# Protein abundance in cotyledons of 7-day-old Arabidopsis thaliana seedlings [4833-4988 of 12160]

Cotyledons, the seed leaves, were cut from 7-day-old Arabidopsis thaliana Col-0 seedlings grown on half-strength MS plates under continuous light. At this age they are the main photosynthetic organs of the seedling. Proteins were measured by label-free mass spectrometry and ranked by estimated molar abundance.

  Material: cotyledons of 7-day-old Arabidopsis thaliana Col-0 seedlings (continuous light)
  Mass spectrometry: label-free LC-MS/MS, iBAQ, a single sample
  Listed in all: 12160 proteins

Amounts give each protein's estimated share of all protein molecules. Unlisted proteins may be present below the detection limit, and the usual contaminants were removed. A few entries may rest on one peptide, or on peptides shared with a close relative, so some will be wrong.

  emb1273 [8.5 ppm]
  Alpha/beta-Hydrolases superfamily protein (At5g19630) [8.5 ppm]
  Probable protein phosphatase 2C 65 (At5g01700) [8.5 ppm]
  Leucine-rich repeat-containing N-terminal plant-type domain-containing protein (At5g12940) [8.5 ppm]
  WD repeat-containing protein LWD1 (LWD1) [8.5 ppm]
  Ricin B-like lectin EULS3 (EULS3) [8.5 ppm]
  Bifunctional UDP-glucose 4-epimerase and UDP-xylose 4-epimerase 3 (UGE3) [8.4 ppm]
  Histone deacetylase 5 (HDA5) [8.4 ppm]
  Syntaxin-61 (SYP61) [8.4 ppm]
  DNA N(6)-methyladenine demethylase ALKBH1D (ALKBH1D) [8.4 ppm]
  DEAD-box ATP-dependent RNA helicase 42 (RH42) [8.4 ppm]
  YTH domain-containing protein ECT1 (ECT1) [8.4 ppm]
  ARF guanine-nucleotide exchange factor GNL1 (GNL1) [8.4 ppm]
  Cytochrome P450 81D1 (CYP81D1) [8.4 ppm]
  DExH-box ATP-dependent RNA helicase DExH14 (BRR2C) [8.4 ppm]
  Putative DUF21 domain-containing protein At3g13070, chloroplastic (CBSDUFCH1) [8.4 ppm]
  Peptidyl-prolyl cis-trans isomerase FKBP53 (FKBP53) [8.4 ppm]
  Germin-like protein subfamily 1 member 11 (At5g38940) [8.4 ppm]
  Serine/threonine-protein kinase D6PKL1 (D6PKL1) [8.4 ppm]
  AT3g29240/MXO21_9 (At3g29240) [8.4 ppm]
  Transcription factor BIM2 (BIM2) [8.4 ppm]
  Ferredoxin-dependent glutamate synthase 2, chloroplastic (GLU2) [8.3 ppm]
  Uncharacterized protein At3g23450 (At3g23450) [8.3 ppm]
  Serine aminopeptidase S33 domain-containing protein (At5g16120) [8.3 ppm]
  Probable pectin methylesterase CGR3 (CGR3) [8.3 ppm]
  Exocyst complex component SEC3A (SEC3A) [8.3 ppm]
  Proteasome subunit beta type-5-B (PBE2) [8.3 ppm]
  Sphingosine kinase 1 (SPHK1) [8.3 ppm]
  Proteasome subunit alpha type-7-B (PAD2) [8.3 ppm]
  Gibberellin-regulated protein 14 (GASA14) [8.3 ppm]
  Protein STRUBBELIG-RECEPTOR FAMILY 7 (SRF7) [8.3 ppm]
  UDP-rhamnose/UDP-galactose transporter 1 (URGT1) [8.3 ppm]
  Protein AE7 (AE7) [8.3 ppm]
  Sphingosine kinase 2 (SPHK2) [8.3 ppm]
  Probable aldo-keto reductase 5 (At1g60730) [8.3 ppm]
  Fimbrin-1 (FIM1) [8.3 ppm]
  Potassium transporter 3 (POT3) [8.3 ppm]
  Vacuolar protein sorting-associated protein 36 (VPS36) [8.3 ppm]
  Serine/threonine-protein phosphatase PP-X isozyme 1 (PPX1) [8.3 ppm]
  SNAP25 homologous protein SNAP33 (SNAP33) [8.3 ppm]
  PHD finger protein ALFIN-LIKE 1 (AL1) [8.3 ppm]
  Putative methylesterase 14, chloroplastic (MES14) [8.3 ppm]
  AT5G54870 [8.3 ppm]
  AT5G54940 [8.3 ppm]
  (thale cress) hypothetical protein (At3g18790) [8.3 ppm]
  BSD domain-containing protein (At1g26300) [8.3 ppm]
  Expressed protein (At2g14835) [8.3 ppm]
  Beta carbonic anhydrase 6, mitochondrial (BCA6) [8.2 ppm]
  Vacuolar ATPase assembly protein VMA22 (At1g20770) [8.2 ppm]
  CBL-interacting serine/threonine-protein kinase 9 (CIPK9) [8.2 ppm]
  Ras-related protein RABA1d (RABA1D) [8.2 ppm]
  3-beta hydroxysteroid dehydrogenase/isomerase domain-containing protein (At2g33630) [8.2 ppm]
  Uncharacterized protein At2g38710 (At2g38710) [8.2 ppm]
  V-type proton ATPase subunit d1 (VHA-d1) [8.2 ppm]
  AT5G56020 [8.2 ppm]
  Protein CLT2, chloroplastic (CLT2) [8.2 ppm]
  Transmembrane/coiled-coil protein (DUF726) (At4g36210) [8.2 ppm]
  Thioredoxin domain-containing protein 9 homolog (At2g18990) [8.2 ppm]
  Prefoldin subunit 5 (PFD5) [8.2 ppm]
  Ferric reduction oxidase 7, chloroplastic (FRO7) [8.2 ppm]
  AT5g58110/k21l19_90 (At5g58110) [8.2 ppm]
  Prolyl 4-hydroxylase 1 (P4H1) [8.2 ppm]
  Pentatricopeptide repeat-containing protein At5g66500, mitochondrial (PCMP-E38) [8.2 ppm]
  Transcription initiation factor TFIID subunit 15b (TAF15B) [8.2 ppm]
  WEB family protein At5g55860 (At5g55860) [8.2 ppm]
  DEAD-box ATP-dependent RNA helicase 5 (RH5) [8.2 ppm]
  Tropinone reductase homolog At2g29370 (At2g29370) [8.2 ppm]
  Glutathione S-transferase Z1 (GSTZ1) [8.2 ppm]
  Potassium transporter 13 (POT13) [8.2 ppm]
  Protein phosphatase 1 regulatory inhibitor subunit PPP1R7 homolog (At5g19680) [8.2 ppm]
  Small ribosomal subunit protein mS77 (rPPR2) (NFD5) [8.1 ppm]
  Scarecrow-like protein 5 (SCL5) [8.1 ppm]
  GDSL esterase/lipase At5g45670 (At5g45670) [8.1 ppm]
  Syntaxin-51 (SYP51) [8.1 ppm]
  Large ribosomal subunit protein uL29w (RPL35D) [8.1 ppm]
  AT5G05480 [8.1 ppm]
  AT4G15960 [8.1 ppm]
  tRNAse Z TRZ4, mitochondrial (TRZ4) [8.1 ppm]
  tRNA dimethylallyltransferase 9 (IPT9) [8.1 ppm]
  Embryo-specific protein ATS3B (ATS3B) [8.1 ppm]
  MATH domain and coiled-coil domain-containing protein At2g05420 (At2g05420) [8.1 ppm]
  Probable pre-mRNA-splicing factor ATP-dependent RNA helicase DEAH3 (At2g47250) [8.1 ppm]
  Twinkle homolog protein, chloroplastic/mitochondrial (At1g30680) [8.1 ppm]
  AT5G43100 [8.1 ppm]
  Phosphoribosylformylglycinamidine synthase (At2g43235) [8.1 ppm]
  ATP-dependent 6-phosphofructokinase 6 (PFK6) [8.1 ppm]
  Receptor-like kinase TMK3 (TMK3) [8.1 ppm]
  LIMR family protein At3g08930 (At3g08930) [8.1 ppm]
  Probable methyltransferase PMT18 (At1g33170) [8.1 ppm]
  AT4G17140 [8.1 ppm]
  Tetraspanin-20 (TOM2AH1) [8.1 ppm]
  At1g74530 (At1g74530) [8.1 ppm]
  26S proteasome non-ATPase regulatory subunit 1 homolog B (RPN2B) [8.1 ppm]
  Gibberellin-regulated protein 4 (GASA4) [8.1 ppm]
  Endoglucanase 8 (CEL1) [8.1 ppm]
  Protein EXECUTER 1, chloroplastic (EX1) [8 ppm]
  tRNA (guanine(26)-N(2))-dimethyltransferase 1 (At5g15810) [8 ppm]
  Cytochrome c-2 (CYTC-2) [8 ppm]
  Transcription elongation factor SPT4 homolog 2 (At5g63670) [8 ppm]
  Probable inactive ATP-dependent zinc metalloprotease FTSHI 3, chloroplastic (FTSHI3) [8 ppm]
  Serine/threonine-protein phosphatase 7 (PP7) [8 ppm]
  tRNA(adenine(34)) deaminase, chloroplastic (TADA) [8 ppm]
  WD repeat-containing protein WRAP73 (At5g07590) [8 ppm]
  RRM domain-containing protein (At5g32450) [8 ppm]
  Uncharacterized protein (At1g36320) [8 ppm]
  Pinin/SDK/MemA protein domain-containing protein (At1g15200) [8 ppm]
  Probable prolyl 4-hydroxylase 9 (P4H9) [8 ppm]
  Uncharacterized protein At3g16220 (At3g16220) [8 ppm]
  Phenylcoumaran benzylic ether reductase 1 (PCBER1) [8 ppm]
  NADPH-dependent aldehyde reductase 2, chloroplastic (ChlADR2) [8 ppm]
  Uncharacterized protein At1g31410 (At1g31410) [8 ppm]
  Probable metal-nicotianamine transporter YSL6 (YSL6) [8 ppm]
  At1g68680 (At1g68680) [8 ppm]
  Inositol phosphorylceramide glucuronosyltransferase 1 (IPUT1) [8 ppm]
  RAP domain-containing protein, chloroplastic (RAP) [8 ppm]
  Phospholipase D gamma 1 (PLDGAMMA1) [8 ppm]
  Protein EXECUTER 2, chloroplastic (EX2) [8 ppm]
  Carbon catabolite repressor protein 4 homolog 2 (CCR4-2) [7.9 ppm]
  Protein phosphatase methylesterase 1 (At4g10050) [7.9 ppm]
  Dihydrofolate synthetase (DHFS) [7.9 ppm]
  U4/U6 small nuclear ribonucleoprotein PRP4-like protein (LIS) [7.9 ppm]
  Uncharacterized protein At2g42320 (At2g42320) [7.9 ppm]
  Cytoplasmic 60S subunit biogenesis factor REI1 homolog 1 (REIL1) [7.9 ppm]
  AT1G27540 [7.9 ppm]
  Uncharacterized protein At2g39795, mitochondrial (At2g39795) [7.9 ppm]
  Putative E3 ubiquitin-protein ligase RF298 (RF298) [7.9 ppm]
  Arginine-specific demethylase JMJ22 (JMJ22) [7.9 ppm]
  AT5g45020/K21C13_21 (At5g45020) [7.9 ppm]
  Ras-related protein RABA5b (RABA5B) [7.9 ppm]
  AT3g17900/MEB5_12 (At3g17900) [7.9 ppm]
  Calcium-transporting ATPase 2, endoplasmic reticulum-type (ECA2) [7.9 ppm]
  Uncharacterized protein At5g49930 (At5g49930) [7.9 ppm]
  Plant UBX domain-containing protein 13 (PUX13) [7.9 ppm]
  Uncharacterized protein (At3g50370) [7.9 ppm]
  Hsp70-Hsp90 organizing protein 3 (HOP3) [7.9 ppm]
  At4g10470 (At4g10470) [7.9 ppm]
  Transcription termination factor MTERF8, chloroplastic (MTERF8) [7.9 ppm]
  AT3G07750 [7.9 ppm]
  Peptide methionine sulfoxide reductase A1 (MSRA1) [7.8 ppm]
  External alternative NAD(P)H-ubiquinone oxidoreductase B2, mitochondrial (NDB2) [7.8 ppm]
  COP9 signalosome complex subunit 4 (CSN4) [7.8 ppm]
  Splicing factor-like protein 1 (SF1) [7.8 ppm]
  Protein CLP1 homolog (CLPS3) [7.8 ppm]
  (thale cress) hypothetical protein (At1g17620) [7.8 ppm]
  Protein CutA, chloroplastic (CUTA) [7.8 ppm]
  At5g54630 (At5g54630) [7.8 ppm]
  Small ribosomal subunit protein uS11m (NFD3) [7.8 ppm]
  J domain-containing protein (At5g01390) [7.8 ppm]
  Protein ROOT HAIR DEFECTIVE 3 homolog 2 (At5g45160) [7.8 ppm]
  S-adenosyl-L-methionine-dependent methyltransferases superfamily protein (At1g01180) [7.8 ppm]
  Small ribosomal subunit protein mL104 (rPPR9) (PNM1) [7.8 ppm]
  Ubiquinone biosynthesis O-methyltransferase, mitochondrial (COQ3) [7.8 ppm]
  AP-4 complex subunit sigma (At2g19790) [7.8 ppm]
  Endoplasmic reticulum transmembrane protein (At5g42570) [7.8 ppm]
  Protein ESSENTIAL FOR POTEXVIRUS ACCUMULATION 1 (EXA1) [7.8 ppm]
  Glucose-induced degradation-like protein (At2g37680) [7.8 ppm]